**Sulfolithocholylglycine**

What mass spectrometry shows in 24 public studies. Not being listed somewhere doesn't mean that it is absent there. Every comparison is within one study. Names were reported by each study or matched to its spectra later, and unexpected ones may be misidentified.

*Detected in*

- blood plasma (Homo sapiens) [8 studies]
- blood serum (Homo sapiens) [6 studies]
- feces (Homo sapiens) [5 studies]
- meconium (Homo sapiens) [1 study]
- bronchial epithelial lining fluid (Homo sapiens) [1 study]
- urine (Homo sapiens) [1 study]
- liver (Rattus norvegicus) [1 study]
- ileal contents (Rattus norvegicus) [1 study]
- cecal content (Rattus norvegicus) [1 study]
- cecal content (Sus scrofa) [1 study]

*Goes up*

- Parkinson's disease vs healthy controls, in human blood plasma: 1.9-fold (n=20)

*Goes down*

- transplant recipients at acute GVHD onset vs healthy sibling donors, in human EDTA blood plasma from adults in HLA-identical sibling stem cell transplant pairs: 4.6-fold (n=26)
- cholestatic jaundice vs healthy, in feces of human infants: 1.5-fold (n=16)